# PE 18:1_22:4

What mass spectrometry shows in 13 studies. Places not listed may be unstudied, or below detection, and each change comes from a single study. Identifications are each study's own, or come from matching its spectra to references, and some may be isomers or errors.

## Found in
• HCT116 cells (Homo sapiens) — 1 study
• colorectal tumor (Homo sapiens) — 1 study
• breast cancer xenograft (Homo sapiens with Mus musculus) — 1 study
• breast cancer xenograft (Homo sapiens with Mus musculus with Gallus gallus) — 1 study
• DLD-1 cells (Homo sapiens) — 1 study
• N/TERT-1 cells (Homo sapiens) — 1 study
• OVCAR-8 cells (Homo sapiens) — 1 study
• 786-O cells (Homo sapiens) — 1 study
• cerebral cortex (Homo sapiens) — 1 study
• corpus callosum (Homo sapiens) — 1 study
• EO771 cells (Mus musculus) — 1 study
• subcutaneous adipose tissue (Mus musculus) — 1 study
• testis (Mus musculus) — 1 study
• bone marrow-derived megakaryocytes (Mus musculus) — 1 study

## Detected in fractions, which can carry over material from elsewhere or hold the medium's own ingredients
• U251 cells, Golgi apparatus (Homo sapiens) — 1 study
• U251 cells, endoplasmic reticulum (Homo sapiens) — 1 study
• brain, Golgi apparatus (Homo sapiens) — 1 study

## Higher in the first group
• day 3 vs day 1 of megakaryocyte differentiation — megakaryocytes differentiated in culture with thrombopoietin from bone marrow cells of C57BL/6J mice — 1.8× (n=3)
• day 7 vs day 1 of megakaryocyte differentiation — megakaryocytes differentiated in culture with thrombopoietin from bone marrow cells of C57BL/6J mice — 1.9× (n=3)
• palmitoleic acid (5 µM, 2 days) vs DMSO — mouse EO771 breast cancer cells — 3.9× (n=3)
• MMD knockout vs non-targeting control — human OVCAR-8 ovarian carcinoma cells — 2.1× (n=3)

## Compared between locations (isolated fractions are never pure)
• endoplasmic reticulum vs Golgi apparatus, IDH1 wild-type cells — Homo sapiens U251 cells — 2.1× higher (n=3)